## HexCer 18:1;O2/24:0;O

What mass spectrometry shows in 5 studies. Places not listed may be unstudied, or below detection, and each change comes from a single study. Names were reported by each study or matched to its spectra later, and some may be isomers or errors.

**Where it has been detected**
brain (Mus musculus)	2 studies
colorectal tumor (Homo sapiens)	1 study
cerebral cortex (Homo sapiens)	1 study
colon (Mus musculus)	1 study
skin (Mus musculus)	1 study
hippocampus (Mus musculus)	1 study